== Tricin 4'-O-(erythro-beta-guaiacylglyceryl) ether ==

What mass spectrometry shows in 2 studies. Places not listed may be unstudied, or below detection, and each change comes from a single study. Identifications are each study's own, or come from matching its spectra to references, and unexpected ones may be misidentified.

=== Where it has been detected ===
- leaf (Arrhenatherum elatius)  1 study
- leaf (Bromus erectus)  1 study
- leaf (Festuca rubra)  1 study
- seed (Oryza sativa)  1 study
- leaf (Trisetum flavescens)  1 study